Cer 18:1;O2/24:2

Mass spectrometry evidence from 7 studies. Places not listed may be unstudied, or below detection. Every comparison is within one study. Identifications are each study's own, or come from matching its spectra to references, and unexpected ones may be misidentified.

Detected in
* gingiva (Homo sapiens) [1 study]
* AGS cells (Homo sapiens) [1 study]
* AGS cells (Homo sapiens with Human gammaherpesvirus 4) [1 study]
* colon (Mus musculus) [1 study]
* heart (Mus musculus) [1 study]
* brain (Mus musculus) [1 study]
* liver (Mus musculus) [1 study]
* bone marrow-derived megakaryocytes (Mus musculus) [1 study]

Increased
* human AGS gastric carcinoma cells | C6-ceramide vs DMSO, EBV-infected cells | 1.6x (n=3)
* blood plasma of adult humans | alcohol-induced ONFH stage III/IV vs healthy controls | 1.6x (n=13)